**Glycodeoxycholic acid**

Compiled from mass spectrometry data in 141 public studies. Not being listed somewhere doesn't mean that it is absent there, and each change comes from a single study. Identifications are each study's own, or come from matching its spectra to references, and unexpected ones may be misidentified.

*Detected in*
• blood plasma (Homo sapiens) — 31 studies
• feces (Homo sapiens) — 28 studies
• blood serum (Homo sapiens) — 26 studies
• feces (Mus musculus) — 5 studies
• liver (Mus musculus) — 5 studies
• blood serum (Bos taurus) — 4 studies
• blood plasma (Bos taurus) — 3 studies
• urine (Homo sapiens) — 3 studies
• cecal contents (Mus musculus) — 3 studies
• blood serum (Ovis aries) — 3 studies
• liver (Homo sapiens) — 2 studies
• colon contents (Mus musculus) — 2 studies
• feces (Rattus norvegicus) — 2 studies
• liver (Rattus norvegicus) — 2 studies
• jejunal contents (Sus scrofa) — 2 studies
• whole body (Anopheles coluzzii with Plasmodium falciparum) — 1 study
• jejunum (Bos grunniens) — 1 study
• jejunum (Bos grunniens with Escherichia coli) — 1 study
• jejunum (Bos grunniens with Escherichia coli with Pediococcus pentosaceus) — 1 study
• feces (Bos taurus) — 1 study
• jejunal contents (Bos taurus) — 1 study
• rectal contents (Bos taurus) — 1 study
• blood plasma (Capra hircus) — 1 study
• rectal contents (Capra hircus) — 1 study
• blood serum (Capra hircus) — 1 study
• feces (Cervus elaphus) — 1 study
• feces (Felis catus) — 1 study
• meconium (Homo sapiens) — 1 study
• dried blood spot (Homo sapiens) — 1 study
• diabetic foot ulcer (Homo sapiens with Staphylococcus aureus) — 1 study
• skin (Homo sapiens) — 1 study
• follicular fluid (Homo sapiens) — 1 study
• pancreas (Homo sapiens) — 1 study
• blood serum (Mus musculus) — 1 study
• feces (Mus musculus with Saccharomyces boulardii) — 1 study
• blood plasma (Mus musculus) — 1 study
• blood plasma (Oryctolagus cuniculus) — 1 study
• blood plasma (Ovis aries) — 1 study
• feces (Ovis aries) — 1 study
• colon (Rattus norvegicus) — 1 study
• ileal contents (Rattus norvegicus) — 1 study
• blood serum (Rattus norvegicus) — 1 study
• blood serum (Sus scrofa) — 1 study
• jejunal contents (Sus scrofa with Limosilactobacillus reuteri) — 1 study
• blood plasma (Sus scrofa) — 1 study
• cervix (Sus scrofa) — 1 study
• colon contents (Sus scrofa) — 1 study
• jejunum (Sus scrofa) — 1 study

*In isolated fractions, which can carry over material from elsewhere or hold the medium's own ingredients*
• duodenum, mucus (Camelus bactrianus) — 1 study
• urine, extracellular vesicles (Homo sapiens) — 1 study

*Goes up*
• hepatocellular carcinoma vs healthy donors, in human blood plasma: 6× (n=35)
• benign hepatic lesions vs healthy donors, in human blood plasma: 2.1× (n=35)
• hepatocellular carcinoma vs benign hepatic lesions, in human blood plasma: 2.6× (n=68)
• Parkinson's disease vs healthy controls, in human blood plasma: 5.3× (n=20)
• transplant recipients at acute GvHD onset vs healthy sibling donors, in EDTA blood plasma of adults: 1.8× (n=12)
• Clonorchis sinensis infection vs PBS mock, at 28 days, in blood plasma of Japanese White rabbits: 3.4× (n=9)
• Guanxinning tablet (600 mg/kg/d, 6 weeks) vs vehicle, both on a high-fat diet, in cecal contents of male ICR mice: 2.2× (n=6)
• NAFLD-inducing high-fat diet vs normal diet, in feces of mice: 4.3× (n=6)
• paeonol 50 mg/kg vs vehicle, both with 3% DSS colitis, in feces of male BALB/c mice: 6× (n=7)
• paeonol 100 mg/kg vs vehicle, both with 3% DSS colitis, in feces of male BALB/c mice: 16× (n=8)
• sulfasalazine 500 mg/kg vs vehicle, both with 3% DSS colitis, in feces of male BALB/c mice: 3.9× (n=8)
• wild vs captive red deer, in feces of Gansu red deer (Cervus elaphus kansuensis): 11× (n=6)

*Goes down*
• DT-109 vs vehicle, both on NASH diet, in blood plasma of male obese cynomolgus monkeys fed a NASH-inducing diet: 6.3× (n=5)
• day of calving vs 21 days prepartum, in blood plasma of multiparous Holstein dairy cows: 2.4× (n=22)
• after weaning vs before weaning, in rectal feces of Hu sheep lambs: 3.1× (n=22)
• ANIT-induced cholestasis vs vehicle control, in feces of male Sprague-Dawley rats: 28× (n=6)
• PDAC tumor vs non-tumor pancreatic tissue, in pancreatic tissue from patients with pancreatic ductal adenocarcinoma: 4× (n=33)

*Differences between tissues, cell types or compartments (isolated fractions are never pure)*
• ileal vs duodenal Peyer's patches, in Camelus bactrianus mucus: 58× lower (n=6)